# Serum metabolites in lung-cancer-model mice treated with gefitinib versus untreated, positive-ion LC-MS

Mice with a model of non-small cell lung cancer were treated with gefitinib or left untreated, and serum was profiled by untargeted positive-ion LC-MS. Gefitinib blocks the EGFR tyrosine kinase and is used against EGFR-driven lung cancer; its common side effects include diarrhoea, rash and liver injury.

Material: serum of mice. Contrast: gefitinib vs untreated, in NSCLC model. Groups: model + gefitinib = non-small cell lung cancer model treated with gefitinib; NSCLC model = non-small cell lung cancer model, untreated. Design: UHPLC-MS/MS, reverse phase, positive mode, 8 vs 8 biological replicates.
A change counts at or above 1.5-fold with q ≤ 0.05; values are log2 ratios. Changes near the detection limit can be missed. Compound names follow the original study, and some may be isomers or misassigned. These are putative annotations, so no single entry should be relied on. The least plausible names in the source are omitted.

Of 66 compounds compared, 6 were higher and 1 lower in “model + gefitinib” than in “NSCLC model”.

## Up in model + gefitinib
molecule,log2_fold_change,consistent_replicates,q
Cytidine,+3.2,8/8,2e-06
Taurodeoxycholic acid,+2.6,8/8,0.0005
Ornithine,+1.2,8/8,0.002
Biliverdin,+1.0,8/8,0.002
Cholic acid,+0.8,8/8,0.03
Kynurenine,+0.7,8/8,0.03

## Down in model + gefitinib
compound,log2_fold_change,consistent_replicates,q
Arginine,-1.6,8/8,0.007

Gefitinib raises cytidine about ninefold, back toward the level of control mice, and increases the bile acids taurodeoxycholic and cholic acid. Arginine falls about threefold while ornithine rises, and kynurenine and biliverdin are also higher.